PC P-16:0_18:1

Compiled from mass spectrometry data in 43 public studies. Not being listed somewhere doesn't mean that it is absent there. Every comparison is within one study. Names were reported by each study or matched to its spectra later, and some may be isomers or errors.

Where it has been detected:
blood plasma (Homo sapiens) [6 studies]
blood serum (Mus musculus) [6 studies]
blood serum (Homo sapiens) [4 studies]
liver (Mus musculus) [2 studies]
blood serum (Rattus norvegicus) [2 studies]
skeletal muscle (Capra hircus) [1 study]
hindgut (Cyprinus carpio) [1 study]
hindgut (Cyprinus carpio with Aeromonas hydrophila) [1 study]
cecal contents (Gallus gallus) [1 study]
nasal lavage fluid (Homo sapiens) [1 study]
HEK293T cells (Homo sapiens) [1 study]
diabetic foot ulcer (Homo sapiens with Staphylococcus aureus) [1 study]
left atrial appendage (Homo sapiens) [1 study]
synovial fluid (Homo sapiens) [1 study]
bronchial epithelial lining fluid (Homo sapiens) [1 study]
sputum (Homo sapiens) [1 study]
Ramos cells (Homo sapiens) [1 study]
feces (Homo sapiens) [1 study]
oropharynx (Homo sapiens) [1 study]
follicular fluid (Homo sapiens) [1 study]
colon (Mus musculus) [1 study]
blood plasma (Mus musculus) [1 study]
lens fiber cells (Mus musculus) [1 study]
epididymal white adipose tissue (Mus musculus) [1 study]
skeletal muscle (Mus musculus) [1 study]
visceral white adipose tissue (Mus musculus) [1 study]
embryonic stem cells (Mus musculus) [1 study]
macrophages (Mus musculus) [1 study]
left ventricle (Papio anubis) [1 study]
brain (Rattus norvegicus) [1 study]
colon (Rattus norvegicus) [1 study]
cardiomyocytes (Rattus norvegicus) [1 study]
biceps femoris muscle (Sus scrofa) [1 study]
heart (Sus scrofa) [1 study]

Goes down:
EDTA blood plasma of adults | acute GvHD onset vs no GvHD, both after allogeneic stem cell transplant | 2.9× (n=12)
EDTA blood plasma of adults | transplant recipients at acute GvHD onset vs healthy sibling donors | 3.2× (n=12)
blood serum of adult male C57BL/6J mice | high-fat diet vs standard diet, wild type | 1.6× (n=4)
liver of adult male C57BL/6J mice | high-fat diet vs standard diet, NQO1 transgenic | 1.7× (n=5)
human Ramos Burkitt lymphoma cells | BCR knockout vs wild type, untreated | 2× (n=4)
skeletal muscle of adult male C57BL/6J mice | high-fat diet vs standard diet, NQO1 transgenic | 2.1× (n=5)